CL 18:1_18:2_18:2_18:2

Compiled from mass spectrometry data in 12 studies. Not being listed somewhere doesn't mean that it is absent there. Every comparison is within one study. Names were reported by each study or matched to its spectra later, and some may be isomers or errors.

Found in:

  liver (Mus musculus)	4 studies
  heart (Mus musculus)	2 studies
  breast cancer xenograft (Homo sapiens with Mus musculus)	1 study
  breast cancer xenograft (Homo sapiens with Mus musculus with Gallus gallus)	1 study
  spleen B cells (Mus musculus)	1 study
  inguinal white adipose tissue (Mus musculus)	1 study
  colon (Mus musculus)	1 study
  hepatocytes (Mus musculus)	1 study
  skeletal muscle satellite cells (Ovis aries)	1 study

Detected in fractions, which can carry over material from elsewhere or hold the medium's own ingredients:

  flight muscle, mitochondria (Drosophila melanogaster)	1 study

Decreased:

  high-fat diet vs control diet, in liver of male ICR mice: 1.7x (n=6)